Plasma triacylglycerol species in leptin-deficient ob/ob versus wild-type mice on a high-fat diet

Male ob/ob mice, which lack leptin and overeat, and wild-type C57BL/6J mice were both switched to a 55%-fat diet at 12 weeks of age and killed at 4 months. A high-fat diet normally suppresses hepatic de novo lipogenesis, but the hyperphagia of ob/ob mice can still favour it. Plasma triacylglycerols were measured by direct-infusion mass spectrometry as sum compositions of total carbons and double bonds.

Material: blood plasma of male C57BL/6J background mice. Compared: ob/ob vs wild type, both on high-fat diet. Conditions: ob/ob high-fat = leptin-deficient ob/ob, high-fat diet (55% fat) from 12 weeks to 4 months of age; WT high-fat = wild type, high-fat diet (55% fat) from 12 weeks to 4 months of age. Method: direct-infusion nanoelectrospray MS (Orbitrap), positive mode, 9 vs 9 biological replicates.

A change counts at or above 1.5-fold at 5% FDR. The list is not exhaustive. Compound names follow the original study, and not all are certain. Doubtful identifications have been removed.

Of 35 compounds compared, 8 were higher and 9 lower in “ob/ob high-fat” than in “WT high-fat”.

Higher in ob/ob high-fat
  TG 54:3 | 3×, 9/9 agree
  TG 52:2 | 2.8×, 9/9 agree
  TG 56:6 | 2.1×, 9/9 agree
  TG 50:2 | 2.1×, 9/9 agree
  TG 56:5 | 2×, 9/9 agree
  TG 58:8 | 1.9×, 9/9 agree
  TG 50:3 | 1.8×, 9/9 agree
  TG 56:7 | 1.6×, 9/9 agree

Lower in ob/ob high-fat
  TG 52:6 | 6×, 9/9 agree
  TG 58:11 | 3.7×, 9/9 agree
  TG 54:8 | 3.5×, 9/9 agree
  TG 54:7 | 1.8×, 9/9 agree
  TG 52:4 | 1.8×, 9/9 agree
  TG 52:5 | 1.7×, 9/9 agree
  TG 56:4 | 1.7×, 8/9 agree
  TG 54:6 | 1.6×, 9/9 agree
  TG 56:9 | 1.5×, 9/9 agree

Several less unsaturated species (TG 54:3, 52:2, 50:2) are higher in ob/ob plasma, and highly unsaturated ones such as TG 52:6, 58:11 and 54:8 are lower. Most of these species move the same way in wild-type mice given chow instead of the high-fat diet, consistent with a shared lipogenesis-related axis. Not every trend is uniform: TG 56:6 and 58:8 also rise.